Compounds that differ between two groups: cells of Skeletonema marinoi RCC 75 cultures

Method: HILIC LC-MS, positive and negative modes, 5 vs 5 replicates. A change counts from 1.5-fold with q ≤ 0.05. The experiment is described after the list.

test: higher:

| molecule | fold change |
| --- | --- |
| Proline | 8.9× |
| Tyrosine | 7.5× |
| Phenylalanine | 5.9× |
| Threonine | 3.5× |
| Cysteinolic acid | 3.4× |
| Glutamine | 2.8× |
| CAR 4:0 | 2.7× |
| Leucine | 2.7× |
| CAR 3:0 | 2.6× |
| CAR 5:0 | 2.3× |
| CAR 2:0 | 2.1× |
| Pipecolic acid | 2× |
| ADMA | 1.8× |
| Dimethylsulfoniopropionate | 1.8× |

The two groups: 50 PSU vs 35 PSU salinity (24 h). Cultures of the diatom Skeletonema marinoi had their medium salinity raised from 35 to 50 PSU with NaCl-enriched artificial seawater; controls received normal medium, and cells were harvested 24 h later. For this species 50 PSU was chosen because growth became negative at higher salinities. Polar metabolites were measured by hydrophilic interaction liquid chromatography-mass spectrometry.

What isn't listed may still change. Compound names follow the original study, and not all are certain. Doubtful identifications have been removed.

All listed compounds rise, led by proline (8.9-fold) and the aromatic amino acids tyrosine and phenylalanine. Short-chain acylcarnitines from C2 to C5 each increase two- to three-fold, and the sulfur osmolytes cysteinolic acid and DMSP also go up.